Title: Small molecules in stool from healthy adults, positive-mode HILIC

Stool from healthy adults, serving as controls in a study of gallbladder removal, was extracted with methanol, acetonitrile and water and analysed by untargeted LC-MS on a hydrophilic interaction column in positive ion mode. This mode favours amines, amino acids, nucleobases, carnitines and choline-containing lipids.

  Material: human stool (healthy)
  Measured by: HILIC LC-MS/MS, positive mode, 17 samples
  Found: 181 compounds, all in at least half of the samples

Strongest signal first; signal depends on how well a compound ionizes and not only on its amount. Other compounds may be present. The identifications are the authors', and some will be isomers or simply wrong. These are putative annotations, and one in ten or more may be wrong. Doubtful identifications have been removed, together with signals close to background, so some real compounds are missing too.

Rank,Metabolite
1,Hypoxanthine
2,Sphingosine
3,SPB 18:0;O2
4,2-Piperidone
5,5-Aminopentanoic acid
6,Pro-Leu
7,LPC 16:0
8,Ile-Val
9,N-Acetylcadaverine
10,Ile-Ile
11,N-Acetylputrescine
12,1-Methylguanine
13,LPC 18:0
14,Choline
15,Adenosine
16,Creatine
17,Proline
18,LPE P-16:0
19,PC 16:0_18:1
20,ADMA
21,CAR 16:0
22,Valine
23,Histamine
24,Carnitine
25,Ile-Phe
26,CAR 18:0
27,Stachydrine
28,Betaine
29,Phe-Val
30,LPE 18:1
31,Thiamine
32,Phenylalanine
33,Adenine
34,Inosine
35,"N6,N6,N6-Trimethyllysine"
36,Protoporphyrin IX
37,Arginine
38,Ile-Hyp
39,GABA
40,LPE 14:0
41,CAR 18:1
42,Alanine
43,Citrulline
44,Lysine
45,Nicotinic acid
46,LPC 18:1
47,FA 18:3
48,N-Acetylarginine
49,Pheophorbide A
50,Tyr-Ile
51,Ile-Thr
52,PC 16:0_18:2
53,Hyp-Leu
54,Piperine
55,LPC O-16:0
56,Maltose
57,Ala-Leu
58,Methionine
59,Val-Lys
60,Trp-Leu
61,PC 18:0_18:2
62,Histidine
63,Tyrosine
64,CAR 18:2
65,LPC 18:2
66,Cholic acid
67,LPE 16:1
68,Ile-Ala
69,Ser-Ile
70,PC 16:0_16:0
71,CAR 16:1
72,LPC P-16:0
73,4-Guanidinobutanoic acid
74,Deoxyadenosine
75,Arg-Ala
76,Tryptamine
77,Oleamide
78,3-Methylhistidine
79,Lys-Ala
80,Lys-Ile
81,Leu-Trp
82,Tyramine
83,Lys-Leu
84,1-Methylhistamine
85,Pyridoxine
86,Riboflavin
87,His-Val
88,Pyridoxal
89,Leu-Gln
90,Arg-Gly
91,Met-Pro
92,Arg-Pro
93,PC 16:0_20:4
94,CAR 14:0
95,His-Leu
96,Aspartic acid
97,Stigmasterol
98,Arg-Val
99,Gly-Ile
100,Lys-Val
101,PC 18:0_18:1
102,Guanine
103,CAR 2:0
104,Threonine
105,Phe-Gly
106,Phe-Ala
107,Lys-Pro
108,5'-Methylthioadenosine
109,Pro-Pro
110,Pro-Phe
111,Ala-Pro
112,Glycodeoxycholic acid
113,N6-Acetyllysine
114,Gly-Lys
115,Urocanic acid
116,Glu-Arg
117,Cytidine
118,LPC 17:0
119,Trigonelline
120,Tryptophan
121,Pyridoxamine
122,Glycerophosphocholine
123,CAR 12:0
124,LPE 16:0
125,LPC 16:1
126,Tyr-Val
127,Glu-Ala
128,HexCer 18:1;O2/16:0
129,Phe-Met
130,Glutarylcarnitine
131,CAR 10:0
132,Pro-Hyp
133,Phe-Thr
134,Cer 18:1;O2/16:0
135,Coproporphyrin III
136,Ile-Gln
137,LPE 15:0
138,PC 16:0_18:0
139,Dimethylglycine
140,Arg-Thr
141,Guanosine
142,Pro-Glu
143,Trp-Pro
144,Val-Arg
145,Nicotinamide
146,1-Methylnicotinamide
147,4-Hydroxyproline
148,DG 18:2_18:2
149,Lys-Glu
150,Arg-Gln
151,Val-Pro
152,Ala-Phe
153,Lys-Gly
154,Ser-Arg
155,Palmitamide
156,Asn-Lys
157,Serine
158,PC 16:0_22:6
159,Arg-Asn
160,Phenylacetylglutamine
161,gamma-Glu-Phe
162,Leu-Tyr
163,Glu-Glu
164,Lys-Thr
165,LPI 18:0
166,Taurocholic acid
167,Asn-Val
168,Pro-Lys
169,PC 18:0_20:4
170,Ala-Thr
171,Lys-Phe
172,Asn-Trp
173,Gly-Hyp
174,HexCer 18:1;O2/24:1
175,Lys-Tyr
176,Tyr-Lys
177,CAR 5:0
178,Maltotriose
179,CAR 6:0
180,Glycine
181,Hesperetin

Hypoxanthine, the sphingoid bases sphingosine and sphinganine, and lysine-derived bacterial products such as 2-piperidone, 5-aminopentanoic acid and N-acetylcadaverine rank near the top, together with N-acetylputrescine and many dipeptides. Plant-derived compounds such as pheophorbide A, a chlorophyll breakdown product, and piperine from pepper reflect diet.